# Dehydrosoyasaponin I

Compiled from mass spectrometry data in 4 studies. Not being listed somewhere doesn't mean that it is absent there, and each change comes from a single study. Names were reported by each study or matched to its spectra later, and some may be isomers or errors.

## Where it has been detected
seed (Glycine max): 1 study
root (Medicago sativa): 1 study
pod (Phaseolus vulgaris): 1 study
stinky tofu brine (microbial community with Glycine max): 1 study

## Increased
7 d drought vs well watered, cultivar Ganon 3 — roots of alfalfa (Medicago sativa) seedlings — 1.5-fold (n=6)

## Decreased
15 days vs 0 days of fermentation — Changsha stinky tofu fermentation brine — 9.7-fold (n=6)
30 days vs 0 days of fermentation — Changsha stinky tofu fermentation brine — 3.5-fold (n=6)
60 days vs 0 days of fermentation — Changsha stinky tofu fermentation brine — 2.3-fold (n=6)